5'-Deoxy-5'-(methylsulfinyl)adenosine

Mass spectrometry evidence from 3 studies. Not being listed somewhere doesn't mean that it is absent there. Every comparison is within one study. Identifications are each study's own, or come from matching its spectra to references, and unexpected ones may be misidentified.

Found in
  leaf (Amaranthus caudatus)	1 study
  leaf (Amaranthus cruentus)	1 study
  leaf (Amaranthus hypochondriacus)	1 study
  grain (Oryza sativa)	1 study

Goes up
  antibiotic treatment vs untreated [feces of female C57BL/6J mice]: quantified only in antibiotics (n=8)
  black rice varieties vs brown rice varieties [mature unmilled grains of Asian rice (Oryza sativa) varieties]: 5.6-fold (n=4)
  black rice varieties vs red rice varieties [mature unmilled grains of Asian rice (Oryza sativa) varieties]: 2.7-fold (n=24)